**Serum metabolites of wild-type C57BL/6J mice on a high-fat diet, HILIC LC-MS positive ion mode**

Male C57BL/6J mice were fed a 60% fat diet and gavaged daily with water for 10 weeks, starting at eight weeks of age. They served as wild-type controls for ApcMin/+ intestinal adenoma mice. Serum was analysed by untargeted HILIC liquid chromatography-mass spectrometry in positive ion mode.

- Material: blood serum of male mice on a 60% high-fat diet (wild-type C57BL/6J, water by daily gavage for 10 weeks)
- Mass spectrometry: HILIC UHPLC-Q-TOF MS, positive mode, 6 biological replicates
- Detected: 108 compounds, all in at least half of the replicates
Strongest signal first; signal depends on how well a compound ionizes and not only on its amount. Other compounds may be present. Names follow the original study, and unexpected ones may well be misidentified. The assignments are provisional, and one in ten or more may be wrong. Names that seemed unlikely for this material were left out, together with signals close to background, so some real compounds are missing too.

LPC 16:0; LPC 18:0; PC 16:0_18:2; Glycerophosphocholine; LPC 18:2; CAR 2:0; LPC 18:1; PC 18:2_18:2; Creatine; PC 16:0_18:1; PC 16:0_22:6; Carnitine.
PC 18:1_18:1; 5-Aminovaleric acid betaine; Betaine; SM 18:1;O2/24:1; Isobutyrylcarnitine; Arginine; Nicotinamide; CAR 18:1; SM 18:1;O2/18:1; 3-Methylhistidine; PC 18:0_22:6; CAR 16:0.
MG 16:0; Cholesterol; CAR 3:0; Creatinine; 3-Hydroxybutyrylcarnitine; PC P-18:0/20:4; SM 18:1;O2/22:0; LPC 17:0; LPC O-16:0; PC O-16:0/20:4; LPC 15:0; Valine.
CAR 6:0; Histidine; Urea; LPC 14:0; Leucine; CAR 18:2; FA 18:3; LPC P-18:0; LPE 16:0; DG 18:1_18:2; CAR 6:0-DC; Anserine.
Hypoxanthine; Uridine; LPE 18:1; Pipecolic acid; CAR 5:0; DG 16:0_18:1; Choline; Pro-Hyp; 5'-Methylthioadenosine; N1-Methyl-2-pyridone-5-carboxamide; Methionine; DG 16:0_16:0.
Phenylalanine; Adenosine; Lysine; 3-Hydroxyisovalerylcarnitine; LPC O-18:0; CAR 12:0; DG 18:2_18:2; Docosahexaenoic acid; CAR 8:0; Palmitoylethanolamide; MG 18:1; Glutarylcarnitine.
3-Aminoisobutyric acid; 1-Methyladenosine; 4-Pyridoxic acid; Arg-Gly; ADMA; N6,N6,N6-Trimethyllysine; Stearoyl ethanolamide; Urocanic acid; Cysteine-glutathione disulfide; Glu-Ala; Arg-Glu; Hydroxyproline.
Cer 18:1;O2/20:0; 2-Aminoadipic acid; DG 18:0_18:2; PE 16:0_22:6; S1P d18:1; Trimethylamine N-oxide; Vaccenic acid; CAR 16:0;OH; AMP; Asparagine; Phenylacetylglutamine; CAR 18:1;OH.
Indole-3-acetic acid; Tyrosine; PE 16:0_18:1; Heptadecanoic acid; Threonine; Arg-Pro; Serine; Sphingosine; Deoxycytidine; p-Cresol glucuronide; gamma-Glu-Phe; Aspartic acid.

Lysophosphatidylcholines (16:0, 18:0, 18:2, 18:1) and phosphatidylcholines lead the list, together with glycerophosphocholine, acetylcarnitine, creatine and carnitine. These choline-containing lipids and quaternary amines ionize very efficiently in positive mode, which favours their ranks.